**PE O-20:1_22:4**

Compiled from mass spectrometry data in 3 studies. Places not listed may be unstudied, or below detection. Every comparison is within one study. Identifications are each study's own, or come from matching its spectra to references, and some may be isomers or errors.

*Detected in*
  heart (Mus musculus) [1 study]
  skin wound (Mus musculus) [1 study]
  kidney (Mus musculus) [1 study]

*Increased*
  two-hit HFpEF (high-fat diet + L-NAME) vs control, in heart tissue of mice: 1.9× (n=3)
  high-fat diet vs normal control chow, in kidneys of 8-month-old female C57BL/6J mice: 1.8× (n=3)